Title: Myristoleic acid

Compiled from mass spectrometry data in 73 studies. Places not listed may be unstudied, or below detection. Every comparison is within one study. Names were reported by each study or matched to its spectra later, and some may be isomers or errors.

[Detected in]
blood serum (Mus musculus); 9 studies
blood plasma (Homo sapiens); 7 studies
blood serum (Homo sapiens); 7 studies
feces (Mus musculus); 6 studies
feces (Homo sapiens); 5 studies
liver (Mus musculus); 5 studies
milk (Bos taurus); 2 studies
cecal contents (Mus musculus); 2 studies
blood plasma (Bos taurus); 1 study
milk (Bubalus bubalis); 1 study
blood serum (Canis lupus familiaris); 1 study
rumen fluid (Capra hircus); 1 study
antler tip mesenchyme (Cervus nippon); 1 study
liver (Eleutheronema tetradactylum); 1 study
milk (Equus asinus); 1 study
milk (Equus caballus); 1 study
blood serum (Felis catus); 1 study
subcutaneous adipose tissue (Gallus gallus domesticus); 1 study
saliva (Homo sapiens); 1 study
nasal lavage fluid (Homo sapiens); 1 study
colon (Homo sapiens); 1 study
left atrial appendage (Homo sapiens); 1 study
milk (Homo sapiens); 1 study
in vitro-differentiated adipocytes (Homo sapiens); 1 study
feces (Manis javanica with Manis pentadactyla); 1 study
tumor-associated macrophages (Mus musculus); 1 study
oral squamous cell carcinoma (Mus musculus); 1 study
hepatocellular carcinoma (Mus musculus); 1 study
colon contents (Mus musculus); 1 study
colon (Mus musculus); 1 study
gastrocnemius muscle (Mus musculus); 1 study
heart (Mus musculus); 1 study
blood plasma (Oryctolagus cuniculus); 1 study
blood serum (Rattus norvegicus); 1 study
blood plasma (Rattus norvegicus); 1 study
cultured cells (Saccharomyces cerevisiae); 1 study
oocytes (Sus scrofa); 1 study
blood plasma (Sus scrofa); 1 study
sausage (Sus scrofa); 1 study
blood serum (Sus scrofa); 1 study
cultured cells (Zymomonas mobilis); 1 study

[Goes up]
human feces | inflammatory bowel disease vs healthy controls | 3x (n=43)
liver tissue of mice with MAFLD-associated hepatocellular carcinoma | intermittent fasting vs control | 2x (n=5)

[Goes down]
left ventricle of 8-week-old C57BL/6J mice | muscle-specific Sdhaf4 knockout vs floxed littermate control | 2x (n=7)